**Glycochenodeoxycholic acid glucuronide**

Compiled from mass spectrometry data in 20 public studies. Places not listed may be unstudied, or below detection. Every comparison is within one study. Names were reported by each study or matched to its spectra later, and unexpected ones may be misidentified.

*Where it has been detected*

- blood plasma (Homo sapiens): 13 studies
- blood serum (Homo sapiens): 6 studies
- urine (Homo sapiens): 3 studies

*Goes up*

- transplant recipients without GVHD (day 90) vs healthy sibling donors [human EDTA blood plasma from adults in HLA-identical sibling stem cell transplant pairs]: 4.8-fold (n=30)
- transplant recipients at acute GVHD onset vs healthy sibling donors [human EDTA blood plasma from adults in HLA-identical sibling stem cell transplant pairs]: 2.8-fold (n=26)